## Negative-mode leaf metabolites of maize B73 seedlings after 96 h of PEG-6000 osmotic stress versus before treatment

Seedlings of the maize inbred line B73 were exposed to PEG-6000 in the root medium. This large polymer does not enter cells but lowers the water potential around the roots, so it mimics drought. Leaves were sampled before treatment and after 96 h of stress, and extracts were profiled by widely targeted LC-MS/MS in negative ion mode.

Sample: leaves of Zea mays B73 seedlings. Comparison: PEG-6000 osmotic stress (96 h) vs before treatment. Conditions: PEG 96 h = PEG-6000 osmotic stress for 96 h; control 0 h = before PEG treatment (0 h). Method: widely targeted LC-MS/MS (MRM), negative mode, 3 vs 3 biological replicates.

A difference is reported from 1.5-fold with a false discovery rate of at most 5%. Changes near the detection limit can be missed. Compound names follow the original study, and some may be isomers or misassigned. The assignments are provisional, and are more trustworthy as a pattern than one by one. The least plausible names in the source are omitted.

Of 99 compounds compared, 12 were higher and 12 lower in “PEG 96 h” than in “control 0 h”.

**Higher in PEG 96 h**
Compound	Fold	q
Raffinose (tentative)	14x	0.0004
Abscisic acid	11x	2e-05
Tryptophan	6.9x	0.0004
Glucose (tentative)	4.2x	0.007
Sinapic acid	3.5x	0.0007
Sucrose 6-phosphate	3x	0.001
Glycerophosphoinositol	2.9x	0.05
Ribulose 5-phosphate	2.8x	0.007
Sucrose (tentative)	2.7x	0.006
Glycerophosphoglycerol	2.6x	0.01
Galactinol	2x	0.007
Xylose (tentative)	1.9x	0.01

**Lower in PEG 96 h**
Molecule	Fold	q
Xanthine	8.2x	0.05
Uric acid	5.5x	0.02
3-Isopropylmalic acid (tentative)	3.8x	0.001
2-Isopropylmalic acid	3.8x	0.001
UMP	3.3x	0.008
Malonic acid	2.8x	0.001
Phosphoenolpyruvic acid	2.7x	0.007
gamma-Glu-Cys	2.6x	0.003
Malic acid (tentative)	2.3x	0.002
Phosphoethanolamine	2x	0.01
LPG 16:1	1.7x	0.03
LPC 18:2	1.6x	0.02

Abscisic acid, the main drought hormone, rose about tenfold. Raffinose, a raffinose-family oligosaccharide that acts as an osmoprotectant, and its precursor galactinol also increased, along with several sugars and sugar phosphates, while the purine breakdown products xanthine and uric acid fell. The reference plants were sampled at the start, so four days of seedling growth are included in the comparison.